== Eriocitrin ==

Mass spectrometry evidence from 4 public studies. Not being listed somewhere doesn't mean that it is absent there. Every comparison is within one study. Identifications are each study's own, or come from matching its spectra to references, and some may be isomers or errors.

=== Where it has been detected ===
• fruit and vegetable juice (Malus domestica with Brassica oleracea with Rubus fruticosus with Citrus aurantiifolia with Zingiber officinale)  2 studies
• fruit pith (Citrus reticulata)  1 study
• stem (Mentha canadensis)  1 study